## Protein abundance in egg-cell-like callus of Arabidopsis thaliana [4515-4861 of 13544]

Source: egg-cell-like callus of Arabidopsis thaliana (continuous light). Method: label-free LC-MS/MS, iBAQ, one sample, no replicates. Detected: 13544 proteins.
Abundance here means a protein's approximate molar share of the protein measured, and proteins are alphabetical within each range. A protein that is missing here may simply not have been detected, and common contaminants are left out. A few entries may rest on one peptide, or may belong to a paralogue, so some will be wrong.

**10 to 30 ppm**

| symbol | name |
| --- | --- |
| 4CL2 | 4-coumarate--CoA ligase 2 |
| AAE5 | Probable acyl-activating enzyme 5, peroxisomal |
| AATL1 | Lysine histidine transporter-like 8 |
| ABCG1 | ABC transporter G family member 1 |
| ABCI1 | ABC transporter I family member 1 |
| ABCI8 | Iron-sulfur cluster assembly SufBD family protein ABCI8, chloroplastic |
| ACX1.2 | Putative peroxisomal acyl-coenzyme A oxidase 1.2 |
| ADT4 | Arogenate dehydratase 4, chloroplastic |
| AGD6 | Probable ADP-ribosylation factor GTPase-activating protein AGD6 |
| AGO2 | Protein argonaute 2 |
| AHL20 | AT-hook motif nuclear-localized protein 20 |
| AIPP3 | ASI1-immunoprecipitated protein 3 |
| AL6 | PHD finger protein ALFIN-LIKE 6 |
| ALA2 | Phospholipid-transporting ATPase 2 |
| ALDH22A1 | Aldehyde dehydrogenase 22A1 |
| AN | C-terminal binding protein AN |
| AP5M | AP-5 complex subunit mu |
| APC1 | Calcium-dependent mitochondrial ATP-magnesium/phosphate carrier protein 1 |
| APC2 | Calcium-dependent mitochondrial ATP-magnesium/phosphate carrier protein 2 |
| APC6 | Anaphase-promoting complex subunit 6 |
| ARI7 | Probable E3 ubiquitin-protein ligase ARI7 |
| ARID3 | AT-rich interactive domain-containing protein 3 |
| ARID6 | AT-rich interactive domain-containing protein 6 |
| At1g02890 | AAA+ ATPase domain-containing protein |
| At1g03350 | BSD domain-containing protein |
| At1g04555 | Transmembrane protein |
| At1g05060 | (thale cress) hypothetical protein |
| At1g06060 | LisH and RanBPM domains containing protein |
| At1g06500 | AT1G06500 protein |
| At1g07020 | Uncharacterized protein At1g07020 |
| At1g07790 | Histone H2B.1 |
| At1g08845 | (thale cress) hypothetical protein |
| At1g09800 | tRNA pseudouridine synthase |
| At1g13570 | F-box/FBD/LRR-repeat protein At1g13570 |
| At1g15280 | Uncharacterized protein At1g15280 |
| At1g15810 | Small ribosomal subunit protein uS15c |
| At1g15860 | Defective in cullin neddylation protein |
| At1g16520 | (thale cress) hypothetical protein |
| At1g16700 | NADH dehydrogenase [ubiquinone] iron-sulfur protein 8-B, mitochondrial |
| At1g16860 | Uncharacterized membrane protein At1g16860 |
| At1g17490 | At1g17490/F1L3_4 |
| At1g21680 | DPP6 N-terminal domain-like protein |
| At1g23180 | ARM repeat superfamily protein |
| At1g24240 | At1g24240/F3I6_17 |
| At1g26520 | CobW C-terminal domain-containing protein |
| At1g26750 | Small ribosomal subunit protein mS23 |
| At1g28510 | (thale cress) hypothetical protein |
| At1g28540 | (thale cress) hypothetical protein |
| At1g29220 | Transcriptional regulator family protein |
| At1g30060 | COP1-interacting protein-like protein |
| At1g30300 | (thale cress) hypothetical protein |
| At1g30760 | Monolignol oxidoreductase AtBBE-like 13 |
| At1g31130 | Polyadenylate-binding protein 1-B-binding protein |
| At1g32730 | Electron carrier/iron ion-binding protein |
| At1g51580 | (thale cress) hypothetical protein |
| At1g56423 | Uncharacterized protein |
| At1g56440 | TPR5 |
| At1g62010 | Mitochondrial transcription termination factor family protein |
| At1g64710 | Alcohol dehydrogenase-like 4 |
| At1g66180 | Peptidase A1 domain-containing protein |
| At1g70180 | Sterile alpha motif (SAM) domain-containing protein |
| At1g75210 | Cytosolic IMP-GMP specific 5-nucleotidase, putative |
| At1g75980 | Single hybrid motif superfamily protein |
| AT1G77420 |  |
| AT2G01710 |  |
| At2g04230 | F-box/FBD/LRR-repeat protein At2g04230 |
| At2g10950 | BSD domain-containing protein |
| AT2G17930 |  |
| At2g18245 | Alpha/beta-Hydrolases superfamily protein |
| At2g18400 | Putative ribosomal protein L6 |
| At2g20550 | AT2G20550 protein |
| At2g21190 | ER lumen protein retaining receptor family protein |
| At2g23940 | Transmembrane protein |
| At2g24440 | (thale cress) hypothetical protein |
| At2g25530 | AFG1-like ATPase family protein |
| At2g26920 | (thale cress) hypothetical protein |
| At2g29260 | Tropinone reductase homolog At2g29260, chloroplastic |
| At2g31240 | Putative kinesin light chain |
| At2g33585 | Subtilisin-like protease |
| At2g35450 | Uncharacterized protein At2g35450 |
| At2g37050 | Putative receptor-like protein kinase |
| At2g37680 | Glucose-induced degradation-like protein |
| At2g46780 | RRM domain-containing protein |
| At3g01790 | At1g01640 |
| At3g02490 | Pentatricopeptide repeat-containing protein At3g02490, mitochondrial |
| At3g04190 | Germin-like protein subfamily 1 member 5 |
| At3g05500 | REF/SRPP-like protein At3g05500 |
| At3g05760 | AT3g05760/F10A16_5 |
| At3g07140 | GPI transamidase component Gpi16 subunit family protein |
| At3g07180 | GPI transamidase component PIG-S-like protein |
| At3g07670 | Rubisco methyltransferase family protein |
| At3g08910 | J domain-containing protein |
| At3g09570 | Lung seven transmembrane receptor family protein |
| At3g09800 | Coatomer subunit zeta-2 |
| At3g13230 | At3g13230 |
| At3g15410 | Leucine-rich repeat (LRR) family protein |
| At3g16565 | Threonyl and alanyl tRNA synthetase second additional domain-containing protein |
| At3g17900 | AT3g17900/MEB5_12 |
| At3g18510 | Uncharacterized protein |
| At3g19740 | P-loop containing nucleoside triphosphate hydrolases superfamily protein |
| At3g23310 | non-specific serine/threonine protein kinase |
| At3g24490 | Uncharacterized protein At3g24490 |
| At3g25840 | Protein kinase like protein |
| At3g44150 | Expp1 protein |
| At3g46100 | Histidine--tRNA ligase, chloroplastic/mitochondrial |
| At3g46280 | Uncharacterized protein At3g46280 |
| AT3G46950 |  |
| AT3G47210 |  |
| At3g48250 | Pentatricopeptide repeat-containing protein At3g48250, chloroplastic |
| At3g48380 | Probable Ufm1-specific protease |
| At3g53220 | Thioredoxin-like 3-3 |
| At3g53560 | Uncharacterized protein |
| At3g56820 | AT3g56820/T8M16_150 |
| At3g57790 | Pectin lyase-like superfamily protein |
| At3g57990 | Uncharacterized protein |
| At3g58470 | Protein-lysine N-methyltransferase At3g58470 |
| At3g58520 | (thale cress) hypothetical protein |
| At3g59500 | Integral membrane HRF1 family protein |
| At4g00560 | NAD(P)-binding Rossmann-fold superfamily protein |
| At4g01990 | Pentatricopeptide repeat-containing protein At4g01990, mitochondrial |
| At4g07390 | Mannose-P-dolichol utilization defect 1 protein homolog 2 |
| At4g08690 | (thale cress) hypothetical protein |
| At4g09620 | Uncharacterized protein At4g09620 |
| At4g12840 | GTPase Der (DUF707) |
| At4g16563 | Probable aspartyl protease At4g16563 |
| At4g17370 | Oxidoreductase family protein |
| At4g19610 | Nucleotide/nucleic acid binding protein |
| At4g20330 | Transcription initiation factor IIE subunit beta |
| At4g23885 | Uncharacterized protein |
| At4g24880 | Snurportin-1 |
| At4g28200 | Uncharacterized protein At4g28200 |
| At4g29360 | Glucan endo-1,3-beta-glucosidase 12 |
| At4g35930 | F-box protein At4g35930 |
| At5g01230 | Putative tRNA (cytidine(32)/guanosine(34)-2'-O)-methyltransferase |
| At5g01260 | Carbohydrate-binding-like fold |
| At5g01610 | Uncharacterized protein At5g01610 |
| At5g02130 | Tetratricopeptide repeat (TPR)-like superfamily protein |
| At5g05180 | Myosin heavy chain, striated protein |
| At5g06590 | Uncharacterized protein |
| AT5G07980 |  |
| At5g08320 | At5g08320 |
| At5g11280 | (thale cress) hypothetical protein |
| At5g11890 | EMB3135 |
| At5g16870 | peptidyl-tRNA hydrolase |
| At5g17190 | Endoplasmic reticulum transmembrane protein |
| At5g17510 | Glutamine-rich protein |
| At5g23575 | Uncharacterized protein At5g23575 |
| At5g23590 | (thale cress) hypothetical protein |
| At5g24010 | Probable receptor-like protein kinase At5g24010 |
| At5g24940 | Probable protein phosphatase 2C 71 |
| AT5G38600 |  |
| AT5G38720 |  |
| AT5G42000 |  |
| At5g47570 | NADH dehydrogenase [ubiquinone] 1 beta subcomplex subunit 8, mitochondrial |
| AT5G51080 |  |
| At5g53800 | Uncharacterized protein |
| At5g55140 | Large ribosomal subunit protein uL30m |
| At5g55670 | (thale cress) hypothetical protein |
| AT5G59840 |  |
| At5g61310 | Probable cytochrome c oxidase subunit 5C-3 |
| At5g61530 | Uncharacterized Rho GTPase-activating protein At5g61530 |
| At5g63290 | Radical S-adenosyl methionine domain-containing protein 1, mitochondrial |
| At5g64730 | WD repeat domain-containing protein 83 |
| At5g66290 | BLOC-1-related complex subunit 5 |
| At5g67290 | Uncharacterized protein At5g67290 |
| At5g67610 | Transmembrane protein (DUF2215) |
| ATHB-14 | Homeobox-leucine zipper protein ATHB-14 |
| ATOBGM | Probable GTP-binding protein OBGM, mitochondrial |
| ATP23 | Mitochondrial inner membrane protease ATP23 |
| ATP6-2 | ATP synthase subunit a-2 |
| AUG7 | AUGMIN subunit 7 |
| AUXI1 | Auxilin-related protein 1 |
| B1L | Protein BYPASS1-LIKE |
| BAGP1 | BAG-associated GRAM protein 1 |
| BGLU42 | Beta-glucosidase 42 |
| BIG2 | Brefeldin A-inhibited guanine nucleotide-exchange protein 2 |
| CDC48B | Cell division control protein 48 homolog B |
| CDC48D | Cell division control protein 48 homolog D |
| CEP1 | KDEL-tailed cysteine endopeptidase CEP1 |
| CID3 | Polyadenylate-binding protein-interacting protein 3 |
| CIP1 | COP1-interactive protein 1 |
| CIP111 | Calmodulin-interacting protein 111 |
| CKL2 | Casein kinase 1-like protein 2 |
| CKS1 | Cyclin-dependent kinases regulatory subunit 1 |
| CML24 | Calcium-binding protein CML24 |
| CNX2 | GTP 3',8-cyclase, mitochondrial |
| CPL1 | RNA polymerase II C-terminal domain phosphatase-like 1 |
| CPL4 | RNA polymerase II C-terminal domain phosphatase-like 4 |
| CTU2 | Cytoplasmic tRNA 2-thiolation protein 2 |
| CXIP4 | CAX-interacting protein 4 |
| CYP21-2 | Peptidyl-prolyl cis-trans isomerase CYP21-2 |
| CYP57 | Peptidyl-prolyl cis-trans isomerase CYP57 |
| DBP | Remorin |
| DBR4 | Double-stranded RNA-binding protein 4 |
| DDR4 | DDT domain-containing protein DDR4 |
| DEGP1 | Protease Do-like 1, chloroplastic |
| DJA6 | Chaperone protein dnaJ A6, chloroplastic |
| DPE1 | 4-alpha-glucanotransferase DPE1, chloroplastic/amyloplastic |
| DPMS1 | Dolichol-phosphate mannosyltransferase subunit 1 |
| ECA4 | Calcium-transporting ATPase 4, endoplasmic reticulum-type |
| ECH | Golgi apparatus membrane protein-like protein ECHIDNA |
| ECI1 | Enoyl-CoA delta isomerase 1, peroxisomal |
| ELP5 | Elongator complex protein 5 |
| EMB260 |  |
| EMB2761 | Threonine--tRNA ligase, chloroplastic/mitochondrial 2 |
| ENAP1 | Trihelix transcription factor ENAP1 |
| ERD7 | Protein EARLY-RESPONSIVE TO DEHYDRATION 7, chloroplastic |
| FEY | Dehydrogenase/reductase SDR family member FEY |
| FHY1 | Flavin mononucleotide hydrolase 1, chloroplatic |
| FLA18 | Fasciclin-like arabinogalactan protein 18 |
| FPA | Flowering time control protein FPA |
| GALAK | Galacturonokinase |
| GAUT1 | Polygalacturonate 4-alpha-galacturonosyltransferase |
| GAUT10 | Probable galacturonosyltransferase 10 |
| GAUT4 | Probable galacturonosyltransferase 4 |
| GEK1 | D-aminoacyl-tRNA deacylase |
| GLL22 | GDSL esterase/lipase 22 |
| GLYR2 | Glyoxylate/succinic semialdehyde reductase 2, chloroplastic |
| GRXC3 | Glutaredoxin-C3 |
| GSTU10 | Glutathione S-transferase U10 |
| GSTU27 | Glutathione S-transferase U27 |
| HEME1 | Uroporphyrinogen decarboxylase 1, chloroplastic |
| HIPP05 | Heavy metal-associated isoprenylated plant protein 5 |
| HIPP39 | Heavy metal-associated isoprenylated plant protein 39 |
| HMGB10 | High mobility group B protein 10 |
| IF3-1 | Translation initiation factor IF3-1, mitochondrial |
| ILR1 | IAA-amino acid hydrolase ILR1 |
| IMPL1 | Phosphatase IMPL1, chloroplastic |
| IP5P15 | Type II inositol polyphosphate 5-phosphatase 15 |
| IQD28 | Protein IQ-DOMAIN 28 |
| ISA3 | Isoamylase 3, chloroplastic |
| JMJ24 | E3 ubiquitin-protein ligase JMJ24 |
| KAKU4 | Protein KAKU4 |
| KEU | SNARE-interacting protein KEULE |
| KPHMT2 | 3-methyl-2-oxobutanoate hydroxymethyltransferase 2, mitochondrial |
| KUA1 | Transcription factor KUA1 |
| LPCAT1 | Lysophospholipid acyltransferase 1 |
| LPP3 | Putative lipid phosphate phosphatase 3, chloroplastic |
| LPXC5 |  |
| MAA3 | Probable helicase MAGATAMA 3 |
| MAG5 | Protein transport protein SEC16A homolog |
| MBD6 | Methyl-CpG-binding domain-containing protein 6 |
| MED4 | Mediator of RNA polymerase II transcription subunit 4 |
| MGL | Methionine gamma-lyase |
| MOR1 | Protein MOR1 |
| MSRA1 | Peptide methionine sulfoxide reductase A1 |
| MSRA5 | Peptide methionine sulfoxide reductase A5 |
| MTA | N(6)-adenosine-methyltransferase MT-A70-like |
| MTB | N6-adenosine-methyltransferase non-catalytic subunit MTB |
| MYH | Adenine DNA glycosylase |
| NAP1 | Protein NAP1 |
| NCER2 | Neutral ceramidase 2 |
| NERD | Zinc finger CCCH domain-containing protein 19 |
| NIFU5 | NifU-like protein 5, mitochondrial |
| NMT2 | Phosphoethanolamine N-methyltransferase 2 |
| NOC3 | Nucleolar complex-associated protein 3 |
| NOF1 | Protein NUCLEOLAR FACTOR 1 |
| NOP2B | 26S rRNA (cytosine-C(5))-methyltransferase NOP2B |
| NRPB7 | DNA-directed RNA polymerase II subunit 7 |
| NRPE5C | DNA-directed RNA polymerase V subunit 5C |
| NSUN5 | 25S rRNA (cytosine-C(5))-methyltransferase NSUN5 |
| OS9 | Protein OS-9 homolog |
| PAO5 | Probable polyamine oxidase 5 |
| PAP22 | Purple acid phosphatase 22 |
| PAP25 | Purple acid phosphatase 25 |
| PAP7 | Purple acid phosphatase 7 |
| PAPS4 | Nuclear poly(A) polymerase 4 |
| PAT24 | Protein S-acyltransferase 24 |
| PDIL2-2 | Protein disulfide-isomerase like 2-2 |
| PDIL5-3 | Protein disulfide-isomerase 5-3 |
| PDP1 | PWWP domain-containing protein 1 |
| PEX5 | Peroxisome biogenesis protein 5 |
| PGPS1 | CDP-diacylglycerol--glycerol-3-phosphate 3-phosphatidyltransferase 1, chloroplastic/mitochondrial |
| PHOX3 | Protein PHOX3 |
| PHR1 | Protein PHOSPHATE STARVATION RESPONSE 1 |
| PIP1-5 | Probable aquaporin PIP1-5 |
| PME44 | Probable pectinesterase/pectinesterase inhibitor 44 |
| PNC1 | Peroxisomal adenine nucleotide carrier 1 |
| PNG1 | Peptide-N(4)-(N-acetyl-beta-glucosaminyl)asparagine amidase |
| PP16-2 | 16 kDa phloem protein 2 |
| PPA3 | Soluble inorganic pyrophosphatase 3 |
| PPRD2 | Polyprenal reductase 2 |
| PRDA1 | Protein PEP-RELATED DEVELOPMENT ARRESTED 1, chloroplastic |
| PRORP3 | Proteinaceous RNase P 3 |
| PUX9 | Plant UBX domain-containing protein 9 |
| PXN | Peroxisomal nicotinamide adenine dinucleotide carrier |
| QCR7-2 | Cytochrome b-c1 complex subunit 7-2, mitochondrial |
| RABA5C | Ras-related protein RABA5c |
| RABE1D | Ras-related protein RABE1d |
| RBOHA | Respiratory burst oxidase homolog protein A |
| RBP47C' | Polyadenylate-binding protein RBP47C' |
| RH18 | DEAD-box ATP-dependent RNA helicase 18 |
| RH22 | DEAD-box ATP-dependent RNA helicase 22 |
| RH57 | DEAD-box ATP-dependent RNA helicase 57 |
| RID2 | 18S rRNA (guanine-N(7))-methyltransferase RID2 |
| RID3 | Protein ROOT INITIATION DEFECTIVE 3 |
| ROS3 | Protein REPRESSOR OF SILENCING 3 |
| RPA3B | Replication protein A 14 kDa subunit B |
| RPL15 | Large ribosomal subunit protein uL15c |
| RPL31 | Large ribosomal subunit protein bL31c |
| RPL3A | Large ribosomal subunit protein uL3c |
| RPOT2 | DNA-directed RNA polymerase 2, chloroplastic/mitochondrial |
| RPS10 | Small ribosomal subunit protein uS10m |
| RRL | Protein RETARDED ROOT GROWTH-LIKE |
| RS2Z33 | Serine/arginine-rich splicing factor RS2Z33 |
| RTNLB5 | Reticulon-like protein B5 |
| RUS1 | Protein root UVB sensitive 1, chloroplastic |
| RUS2 | Protein root UVB sensitive 2, chloroplastic |
| SBE2.1 | 1,4-alpha-glucan-branching enzyme 2-1, chloroplastic/amyloplastic |
| SCPL26 | Serine carboxypeptidase-like 26 |
| SDR1 | (+)-neomenthol dehydrogenase |
| SFR2 | Galactolipid galactosyltransferase SFR2, chloroplastic |
| SHM7 | Serine hydroxymethyltransferase 7 |
| SMC6B | Structural maintenance of chromosomes protein 6B |
| SMO1-1 | Methylsterol monooxygenase 1-1 |
| SSL3 | Protein STRICTOSIDINE SYNTHASE-LIKE 3 |
| SSL5 | Protein STRICTOSIDINE SYNTHASE-LIKE 5 |
| SURF1 | Surfeit locus protein 1 |
| SWI3A | SWI/SNF complex subunit SWI3A |
| SWI3D | SWI/SNF complex subunit SWI3D |
| SYCO | Cysteine--tRNA ligase, chloroplastic/mitochondrial |
| SYNO | Asparagine--tRNA ligase, chloroplastic/mitochondrial |
| SYP52 | Syntaxin-52 |
| TAF15 | Transcription initiation factor TFIID subunit 15 |
| TAF4B | Transcription initiation factor TFIID subunit 4b |
| TET3 | Tetraspanin-3 |
| TH2 | Bifunctional TH2 protein, mitochondrial |
| THAL | Protein THALLO |
| THO5A | THO complex subunit 5A |
| TIC100 | Protein TIC 100 |
| TIG | Trigger factor-like protein TIG, Chloroplastic |
| TIM14-2 | Mitochondrial import inner membrane translocase subunit TIM14-2 |
| TIM22-3 | Mitochondrial import inner membrane translocase subunit TIM22-3 |
| TMN4 | Transmembrane 9 superfamily member 4 |
| TOL6 | TOM1-like protein 6 |
| TOM20-4 | Mitochondrial import receptor subunit TOM20-4 |
| TRX8 | Thioredoxin H8 |
| UCH1 | Ubiquitin carboxyl-terminal hydrolase |
| UGGT | UDP-glucose:glycoprotein glucosyltransferase |
| UGT78D2 | Flavonol 3-O-glucosyltransferase |
| UGT90A1 | UDP-glycosyltransferase 90A1 |
| ULP2B | Probable ubiquitin-like-specific protease 2B |
| VIP4 | Protein LEO1 homolog |
| VIP5 | Protein RTF1 homolog |
| VPS25 | Vacuolar protein sorting-associated protein 25 |
| WDL2 | Protein WVD2-like 2 |
| WIT1 | WPP domain-interacting tail-anchored protein 1 |